## Metabolite differences between Candida albicans atg1Δ and ATG1-complemented strains 48 h into YPD batch culture

Candida albicans lacking the autophagy kinase gene ATG1 (with an empty plasmid) was compared with the same deletion strain carrying ATG1 on a plasmid, so the two strains differ in whether autophagy can occur. Both were grown in YPD medium and harvested 48 h after inoculation, after the glucose had been exhausted. Autophagy lets starving cells break down their own proteins and organelles to resupply amino acids and other building blocks. Polar metabolites were measured by GC-MS and normalized to dry cell weight.

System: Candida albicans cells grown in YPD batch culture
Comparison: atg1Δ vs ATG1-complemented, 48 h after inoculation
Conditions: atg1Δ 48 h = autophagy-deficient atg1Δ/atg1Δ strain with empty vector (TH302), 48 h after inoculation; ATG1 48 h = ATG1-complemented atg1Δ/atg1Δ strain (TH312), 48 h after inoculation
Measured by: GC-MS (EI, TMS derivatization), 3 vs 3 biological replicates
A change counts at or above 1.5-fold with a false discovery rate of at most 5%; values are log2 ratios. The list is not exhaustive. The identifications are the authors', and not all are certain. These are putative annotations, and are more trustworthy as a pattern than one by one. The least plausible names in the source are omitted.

Of 41 compounds tested, 2 were higher and 16 lower in “atg1Δ 48 h” than in “ATG1 48 h”.

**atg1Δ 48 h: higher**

| molecule | log2 ratio | replicates agreeing |
| --- | --- | --- |
| Glutaric acid | +1.3 | 3/3 |
| Ethanolamine | +0.6 | 3/3 |

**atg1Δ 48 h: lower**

| name | log2 ratio | replicates agreeing |
| --- | --- | --- |
| Aconitic acid | -10.2 | 3/3 |
| Tryptophan | -2.2 | 3/3 |
| Ornithine | -1.5 | 3/3 |
| Threonine | -1.4 | 3/3 |
| Proline | -1.4 | 3/3 |
| Isoleucine | -1.3 | 3/3 |
| Tyrosine | -1.3 | 3/3 |
| Fumaric acid | -1.3 | 3/3 |
| Malic acid | -1.2 | 3/3 |
| Asparagine | -1.1 | 3/3 |
| Leucine | -1.0 | 3/3 |
| Serine | -1.0 | 3/3 |
| Alanine | -0.9 | 3/3 |
| Valine | -0.9 | 3/3 |
| Glutamic acid | -0.7 | 3/3 |
| Citric acid or Isocitric acid | -0.7 | 3/3 |

Nearly all differences are lower levels in the autophagy-deficient strain, spanning many free amino acids (proline, threonine, ornithine, the branched-chain amino acids, tryptophan and tyrosine) and the TCA cycle acids malate, fumarate and citrate. This fits the role of autophagy in resupplying amino acids during starvation. Aconitic acid was essentially not detected in the atg1Δ cells, which is why its fold is so extreme.